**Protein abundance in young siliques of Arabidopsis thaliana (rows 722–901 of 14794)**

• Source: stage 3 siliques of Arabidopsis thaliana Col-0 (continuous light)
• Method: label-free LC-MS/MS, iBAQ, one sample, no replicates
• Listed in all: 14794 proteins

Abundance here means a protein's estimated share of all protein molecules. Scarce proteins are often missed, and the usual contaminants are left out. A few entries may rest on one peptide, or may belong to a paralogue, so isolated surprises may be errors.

| Gene | Protein id | Protein name | Amount (%) |
| --- | --- | --- | --- |
| At2g14880 | AT2G14880 | DM2 domain-containing protein | 0.029 |
| PSAK | Q9SUI5 | Photosystem I reaction center subunit psaK, chloroplastic | 0.029 |
| ACT1 | AT3G53750 |  | 0.029 |
| IIL1 | Q94AR8 | 3-isopropylmalate dehydratase large subunit, chloroplastic | 0.029 |
| TUBB5 | P29513 | Tubulin beta-5 chain | 0.029 |
| PXG3 | O22788 | Probable peroxygenase 3 | 0.029 |
| At5g42100 | Q9FHX5 | Glucan endo-1,3-beta-glucosidase 10 | 0.029 |
| RPL27 | Q9FLN4 | Large ribosomal subunit protein bL27c | 0.029 |
| ALDH10A8 | Q9S795 | Aminoaldehyde dehydrogenase ALDH10A8, chloroplastic | 0.029 |
| THRRS | O04630 | Threonine--tRNA ligase, mitochondrial 1 | 0.029 |
| LPD2 | F4JLP5 | Dihydrolipoyl dehydrogenase 2, chloroplastic | 0.029 |
| At2g47710 | AT2G47710 | Adenine nucleotide alpha hydrolases-like superfamily protein | 0.029 |
| CPEFG | Q9SI75 | Elongation factor G, chloroplastic | 0.029 |
| RPN12A | Q9SGW3 | 26S proteasome non-ATPase regulatory subunit 8 homolog A | 0.029 |
| CRD1 | Q9M591 | Magnesium-protoporphyrin IX monomethyl ester [oxidative] cyclase, chloroplastic | 0.029 |
| At1g26850 | B9DFI7 | Probable methyltransferase PMT2 | 0.029 |
| At2g36580 | AT2G36580 | Pyruvate kinase | 0.029 |
| At3g18410 | Q94C12 | NADH dehydrogenase [ubiquinone] 1 beta subcomplex subunit 10-B | 0.029 |
| At2g34810 | O64745 | Berberine bridge enzyme-like 16 | 0.029 |
| At1g07750 | AT1G07750 | AT1G07750 protein | 0.029 |
| AT2G30200 | AT2G30200 |  | 0.029 |
| NDPK3 | O49203 | Nucleoside diphosphate kinase III, chloroplastic/mitochondrial | 0.029 |
| APA1 | O65390 | Aspartic proteinase A1 | 0.029 |
| PBB1 | O23710 | Proteasome subunit beta type-7-A | 0.029 |
| CML27 | Q9LE22 | Probable calcium-binding protein CML27 | 0.029 |
| SDH2-1 | Q8LBZ7 | Succinate dehydrogenase [ubiquinone] iron-sulfur subunit 1, mitochondrial | 0.029 |
| SBT3.13 | Q8GUK4 | Subtilisin-like protease SBT3.13 | 0.028 |
| RBG8 | Q03251 | Glycine-rich RNA-binding protein 8 | 0.028 |
| RABH1B | O80501 | Ras-related protein RABH1b | 0.028 |
| At5g13980 | Q8LPJ3 | Probable alpha-mannosidase At5g13980 | 0.028 |
| RPN10 | P55034 | 26S proteasome non-ATPase regulatory subunit 4 homolog | 0.028 |
| RABE1C | P28186 | Ras-related protein RABE1c | 0.028 |
| RPT5B | O04019 | 26S proteasome regulatory subunit 6A homolog B | 0.028 |
| OASA1 | P47998 | Cysteine synthase 1 | 0.028 |
| TIM9 | Q9XGX9 | Mitochondrial import inner membrane translocase subunit TIM9 | 0.028 |
| At2g21250 | AT2G21250 | NAD(P)-linked oxidoreductase superfamily protein | 0.028 |
| GRF2 | Q01525 | 14-3-3-like protein GF14 omega | 0.028 |
| RPL13D | Q9FF90 | Large ribosomal subunit protein eL13x | 0.028 |
| GAMMACAL1 | Q9FMV1 | Gamma carbonic anhydrase-like 1, mitochondrial | 0.028 |
| At2g20760 | Q9SKU1 | Clathrin light chain 1 | 0.028 |
| UCR1-1 | Q94JS0 | Cytochrome b-c1 complex subunit Rieske-1, mitochondrial | 0.028 |
| DRP1A | P42697 | Phragmoplastin DRP1A | 0.028 |
| MAP65-1 | Q9FLP0 | 65-kDa microtubule-associated protein 1 | 0.028 |
| CAM6 | Q03509 | Calmodulin-6 | 0.028 |
| VTE3 | Q9LY74 | 2-methyl-6-phytyl-1,4-hydroquinone methyltransferase, chloroplastic | 0.028 |
| PFP-ALPHA2 | Q9C9K3 | Pyrophosphate--fructose 6-phosphate 1-phosphotransferase subunit alpha 2 | 0.028 |
| At5g02160 | AT5G02160 | (thale cress) hypothetical protein | 0.028 |
| At3g62530 | AT3G62530 | Uncharacterized protein At3g62530 | 0.028 |
| WPP2 | Q9C500 | WPP domain-containing protein 2 | 0.028 |
| HP30-2 | Q9FLT9 | Chloroplastic import inner membrane translocase subunit HP30-2 | 0.028 |
| UBP1C | Q9LJH8 | Oligouridylate-binding protein 1C | 0.028 |
| RSZ22 | O81126 | Serine/arginine-rich splicing factor RSZ22 | 0.027 |
| MBD10 | Q9XI36 | Methyl-CpG-binding domain-containing protein 10 | 0.027 |
| FTSH1 | Q39102 | ATP-dependent zinc metalloprotease FTSH 1, chloroplastic | 0.027 |
| CER2 | Q39048 | Protein ECERIFERUM 2 | 0.027 |
| CYP73A5 | P92994 | Trans-cinnamate 4-monooxygenase | 0.027 |
| MTHFR2 | O80585 | Methylenetetrahydrofolate reductase (NADH) 2 | 0.027 |
| AMC4 | O64517 | Metacaspase-4 | 0.027 |
| PAB4 | O22173 | Polyadenylate-binding protein 4 | 0.027 |
| RABC1 | O23657 | Ras-related protein RABC1 | 0.027 |
| CYS6 | Q8H0X6 | Cysteine proteinase inhibitor 6 | 0.027 |
| PPC2 | Q5GM68 | Phosphoenolpyruvate carboxylase 2 | 0.027 |
| LTP2 | Q9S7I3 | Non-specific lipid-transfer protein 2 | 0.027 |
| FBA1 | Q9SJU4 | Fructose-bisphosphate aldolase 1, chloroplastic | 0.027 |
| At1g62020 | Q94A40 | Coatomer subunit alpha-1 | 0.027 |
| At5g06290 | Q9C5R8 | 2-Cys peroxiredoxin BAS1-like, chloroplastic | 0.027 |
| ATOZI1 | AT4G00860 |  | 0.027 |
| GASA4 | P46690 | Gibberellin-regulated protein 4 | 0.027 |
| CSP41A | Q9LYA9 | Chloroplast stem-loop binding protein of 41 kDa a, chloroplastic | 0.027 |
| At4g24830 | Q9SZX3 | Argininosuccinate synthase, chloroplastic | 0.027 |
| AGT2 | Q940M2 | Alanine--glyoxylate aminotransferase 2 homolog 1, mitochondrial | 0.027 |
| RGGC | Q9LVT8 | RGG repeats nuclear RNA binding protein C | 0.027 |
| TIC110 | Q8LPR9 | Protein TIC110, chloroplastic | 0.027 |
| At4g30220 | Q9SUM2 | Probable small nuclear ribonucleoprotein F | 0.027 |
| RPL19A | Q9SRX2 | Large ribosomal subunit protein eL19x | 0.027 |
| AT4G16450 | AT4G16450 |  | 0.027 |
| UCRY | Q94K78 | Cytochrome b-c1 complex subunit 10, mitochondrial | 0.027 |
| RSZ21 | O81127 | Serine/arginine-rich splicing factor RSZ21 | 0.027 |
| CYSC1 | Q9S757 | Bifunctional L-3-cyanoalanine synthase/cysteine synthase C1, mitochondrial | 0.027 |
| At1g06550 | Q9SHJ8 | 3-hydroxyisobutyryl-CoA hydrolase-like protein 5 | 0.027 |
| ACLA-1 | Q9SGY2 | ATP-citrate synthase alpha chain protein 1 | 0.026 |
| RABA1C | Q9FK68 | Ras-related protein RABA1c | 0.026 |
| CCOAOMT1 | O49499 | Caffeoyl-CoA O-methyltransferase 1 | 0.026 |
| HSBP | Q8GW48 | Heat shock factor-binding protein | 0.026 |
| At1g68590 | Q9SX22 | Small ribosomal subunit protein cS23z | 0.026 |
| LOX1 | Q06327 | Linoleate 9S-lipoxygenase 1 | 0.026 |
| GSH1 | P46309 | Glutamate--cysteine ligase, chloroplastic | 0.026 |
| ALAAT1 | F4I7I0 | Alanine aminotransferase 1, mitochondrial | 0.026 |
| GAMMACA3 | Q94AU7 | Gamma carbonic anhydrase 3, mitochondrial | 0.026 |
| CUT1 | Q9XF43 | 3-ketoacyl-CoA synthase 6 | 0.026 |
| AT5G56350 | AT5G56350 |  | 0.026 |
| NRS/ER | Q9LQ04 | Bifunctional dTDP-4-dehydrorhamnose 3,5-epimerase/dTDP-4-dehydrorhamnose reductase | 0.026 |
| DAPF | Q9LFG2 | Diaminopimelate epimerase, chloroplastic | 0.026 |
| NUCL1 | Q9FVQ1 | Nucleolin 1 | 0.026 |
| CYP19-4 | Q8LDP4 | Peptidyl-prolyl cis-trans isomerase CYP19-4 | 0.026 |
| MLP328 | Q9ZVF3 | MLP-like protein 328 | 0.026 |
| RPS3A | Q9SIP7 | Small ribosomal subunit protein uS3z | 0.026 |
| RGGB | O23593 | RGG repeats nuclear RNA binding protein B | 0.026 |
| FLA2 | Q9SU13 | Fasciclin-like arabinogalactan protein 2 | 0.026 |
| CIB22 | Q945M1 | NADH dehydrogenase [ubiquinone] 1 beta subcomplex subunit 9 | 0.026 |
| PAA2 | O81147 | Proteasome subunit alpha type-6-B | 0.026 |
| TIF3B1 | Q9C5Z1 | Eukaryotic translation initiation factor 3 subunit B | 0.026 |
| SBT1.4 | Q9LVJ1 | Subtilisin-like protease SBT1.4 | 0.026 |
| PDCB2 | Q9SD84 | PLASMODESMATA CALLOSE-BINDING PROTEIN 2 | 0.026 |
| NTF2A | Q9FZK4 | Nuclear transport factor 2A | 0.026 |
| IDH5 | Q945K7 | Isocitrate dehydrogenase [NAD] catalytic subunit 5, mitochondrial | 0.026 |
| psbF | P62095 | Cytochrome b559 subunit beta | 0.026 |
| DXR | Q9XFS9 | 1-deoxy-D-xylulose 5-phosphate reductoisomerase, chloroplastic | 0.026 |
| FAX2 | Q94A32 | Protein FATTY ACID EXPORT 2, chloroplastic | 0.026 |
| At4g02290 | O81416 | Endoglucanase 17 | 0.026 |
| At3g23600 | AT3G23600 | Dienelactone hydrolase domain-containing protein | 0.025 |
| At5g08180 | Q9LEY9 | H/ACA ribonucleoprotein complex subunit 2-like protein | 0.025 |
| PAP26 | Q949Y3 | Bifunctional purple acid phosphatase 26 | 0.025 |
| RPS16C | Q42340 | Small ribosomal subunit protein uS9x | 0.025 |
| ANN2 | Q9XEE2 | Annexin D2 | 0.025 |
| At2g34250 | AT2G34250 | AT2G34250 protein | 0.025 |
| RPS29A | Q680P8 | Small ribosomal subunit protein uS14z/uS14y/uS14x | 0.025 |
| TIM13 | Q9XH48 | Mitochondrial import inner membrane translocase subunit TIM13 | 0.025 |
| At1g03680 | O48737 | Thioredoxin M1, chloroplastic | 0.025 |
| CPN10-2 | O80504 | 10 kDa chaperonin 2, chloroplastic | 0.025 |
| GRF1 | P42643 | 14-3-3-like protein GF14 chi | 0.025 |
| ERDJ3B | Q9LZK5 | DnaJ protein ERDJ3B | 0.025 |
| SCP2 | Q9FMN0 | Sterol carrier protein 2 | 0.025 |
| HEME2 | O22886 | Uroporphyrinogen decarboxylase 2, chloroplastic | 0.025 |
| HOP1 | Q9LNB6 | Hsp70-Hsp90 organizing protein 1 | 0.025 |
| At1g52360 | Q9C827 | Coatomer subunit beta'-2 | 0.025 |
| CYTB5-B | O48845 | Cytochrome b5 isoform B | 0.024 |
| At3g56130 | AT3G56130 | Lipoyl-binding domain-containing protein | 0.024 |
| TIF3C1 | O49160 | Eukaryotic translation initiation factor 3 subunit C | 0.024 |
| GPX6 | O48646 | Probable phospholipid hydroperoxide glutathione peroxidase 6, mitochondrial | 0.024 |
| rps18 | P56807 | Small ribosomal subunit protein bS18c | 0.024 |
| LFNR2 | Q8W493 | Ferredoxin--NADP reductase, leaf isozyme 2, chloroplastic | 0.024 |
| CSY4 | P20115 | Citrate synthase 4, mitochondrial | 0.024 |
| RPL7AA | P49692 | Large ribosomal subunit protein eL8z | 0.024 |
| RPI3 | Q9S726 | Probable ribose-5-phosphate isomerase 3, chloroplastic | 0.024 |
| At3g26450 | AT3G26450 | Major latex protein, putative | 0.024 |
| At2g40290 | Q9SIZ2 | Eukaryotic translation initiation factor 2 subunit alpha homolog | 0.024 |
| At1g09620 | F4I116 | Leucine--tRNA ligase, cytoplasmic | 0.024 |
| THF1 | Q9SKT0 | Protein THYLAKOID FORMATION 1, chloroplastic | 0.024 |
| PHS2 | Q9SD76 | Alpha-glucan phosphorylase 2, cytosolic | 0.024 |
| RPL21 | P51412 | Large ribosomal subunit protein bL21c | 0.024 |
| AGO9 | Q84VQ0 | Protein argonaute 9 | 0.024 |
| RPN3A | Q9LNU4 | 26S proteasome non-ATPase regulatory subunit 3 homolog A | 0.024 |
| GRF3 | P42644 | 14-3-3-like protein GF14 psi | 0.024 |
| HXK1 | Q42525 | Hexokinase-1 | 0.024 |
| At1g42960 | AT1G42960 | Inner membrane localized protein | 0.024 |
| ASPG1 | Q9LS40 | Protein ASPARTIC PROTEASE IN GUARD CELL 1 | 0.024 |
| PPI1 | O23144 | Proton pump-interactor 1 | 0.024 |
| VAMP721 | Q9ZTW3 | Vesicle-associated membrane protein 721 | 0.024 |
| ATPD | Q9SSS9 | ATP synthase subunit delta, chloroplastic | 0.024 |
| At2g32520 | AT2G32520 | Alpha/beta-Hydrolases superfamily protein | 0.024 |
| GAMMACA1 | Q9FWR5 | Gamma carbonic anhydrase 1, mitochondrial | 0.024 |
| HOP2 | Q5XEP2 | Hsp70-Hsp90 organizing protein 2 | 0.024 |
| At1g20050 | O48962 | Probable 3-beta-hydroxysteroid-Delta(8),Delta(7)-isomerase | 0.024 |
| CSP4 | Q38896 | Cold shock domain-containing protein 4 | 0.024 |
| HPR2 | Q9CA90 | Glyoxylate/hydroxypyruvate reductase A HPR2 | 0.024 |
| CYFBP | Q9MA79 | Fructose-1,6-bisphosphatase, cytosolic | 0.024 |
| LDOX | Q96323 | Leucoanthocyanidin dioxygenase | 0.024 |
| PAL1 | P35510 | Phenylalanine ammonia-lyase 1 | 0.024 |
| STR4 | Q9M158 | Rhodanese-like domain-containing protein 4, chloroplastic | 0.024 |
| CARA | Q9LVW7 | Carbamoyl phosphate synthase small chain, chloroplastic | 0.024 |
| TPT | Q9ZSR7 | Triose phosphate/phosphate translocator TPT, chloroplastic | 0.024 |
| PMM | O80840 | Phosphomannomutase | 0.024 |
| Y14 | F4I9J7 | RNA-binding protein Y14 | 0.024 |
| rps8 | P56801 | Small ribosomal subunit protein uS8c | 0.024 |
| PIP2-1 | P43286 | Aquaporin PIP2-1 | 0.024 |
| FRO1 | Q9FJW4 | NADH dehydrogenase [ubiquinone] iron-sulfur protein 4, mitochondrial | 0.024 |
| RGP4 | Q9LUE6 | Probable UDP-arabinopyranose mutase 4 | 0.024 |
| At5g13450 | Q96251 | ATP synthase subunit O, mitochondrial | 0.024 |
| AT1G29250 | AT1G29250 |  | 0.024 |
| PNSL5 | Q9ASS6 | Photosynthetic NDH subunit of lumenal location 5, chloroplastic | 0.024 |
| PYRE-F | Q42586 | Uridine 5'-monophosphate synthase | 0.024 |
| At4g18030 | Q94EJ6 | Probable methyltransferase PMT14 | 0.024 |
| AOR | Q9ZUC1 | NADPH-dependent alkenal/one oxidoreductase, chloroplastic | 0.024 |
| GRXS12 | Q8LBS4 | Monothiol glutaredoxin-S12, chloroplastic | 0.024 |
| At3g49470 | Q94JX9 | Nascent polypeptide-associated complex subunit alpha-like protein 2 | 0.023 |
| ADK2 | Q9LZG0 | Adenosine kinase 2 | 0.023 |
| BCB | Q07488 | Blue copper protein | 0.023 |
| GRF6 | P48349 | 14-3-3-like protein G-BOX factor 14 lambda | 0.023 |
| RPL10 | Q9FY50 | Large ribosomal subunit protein uL10c | 0.023 |